# Positive-mode metabolite profile of plasma from sows with low reproductive potential at farrowing

Blood plasma was taken on the day of farrowing from sows judged to have low reproductive potential. It was analysed by untargeted reversed-phase LC-MS in positive ion mode after aqueous methanol extraction. The study relates maternal circulating metabolites, including thiamine, to placental blood-vessel formation and nutrient transport.

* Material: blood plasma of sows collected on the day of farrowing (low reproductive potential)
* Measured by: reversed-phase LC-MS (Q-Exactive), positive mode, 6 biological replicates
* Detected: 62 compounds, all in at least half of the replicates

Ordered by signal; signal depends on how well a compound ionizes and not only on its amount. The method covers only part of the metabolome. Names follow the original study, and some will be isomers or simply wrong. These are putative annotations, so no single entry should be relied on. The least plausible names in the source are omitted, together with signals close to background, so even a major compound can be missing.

* LPC 18:0
* LPC 20:4
* LPC 16:0
* Isoleucine
* PC 18:1_18:1
* Phenylalanine
* Creatinine
* Tryptophan
* Choline
* Hypoxanthine
* PC 16:0_18:1
* PC 18:0_20:4
* Valine
* Tyrosine
* PC 18:2_18:2
* Creatine
* CAR 5:0
* Hydroxyproline
* SM 42:2;O2
* Arginine
* LPC 20:3
* Carnitine
* LPC 14:0
* LPC 17:0
* LPC 22:6
* CAR 3:0
* CAR 2:0
* PC 18:1_18:2
* SM 34:1;O2
* CAR 18:1
* Proline
* PC 18:0_22:6
* CAR 16:0
* CAR 14:1
* LPE 20:4
* Methionine
* LPC 20:2
* LPE 18:2
* 1-Methylhistidine
* CAR 4:0
* PC 16:0_16:0
* ADMA
* LPE 18:0
* Lysine
* CAR 12:0
* CAR 18:2
* PC 16:0_16:1
* CAR 10:0
* CAR 14:0
* Pantothenic acid
* CAR 16:1
* CAR 10:1
* S1P 18:1;O2
* Guanine
* CAR 8:0
* CAR 6:0
* Pipecolic acid
* LPE 16:0
* 1-Methyladenosine
* Kynurenine
* 7-Methylguanosine
* Palmitoylethanolamide

Lysophosphatidylcholines, especially LPC 18:0, and diacyl phosphatidylcholines dominate the signal, alongside essential amino acids such as isoleucine and phenylalanine. A series of acylcarnitines is detected, from acetylcarnitine through C18 species. The medium- and long-chain species are intermediates of fatty acid oxidation, while short-chain ones such as CAR 3:0 and CAR 5:0 also arise from amino acid catabolism.